**TG 22:4_36:3**

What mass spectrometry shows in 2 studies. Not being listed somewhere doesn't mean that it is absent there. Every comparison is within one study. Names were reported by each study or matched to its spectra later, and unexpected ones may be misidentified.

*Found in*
- breast cancer cell lines (Homo sapiens): 1 study
- EO771 cells (Mus musculus): 1 study

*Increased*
- mouse EO771 breast cancer cells; palmitoleic acid (5 µM, 2 days) vs DMSO: 2.6-fold (n=3)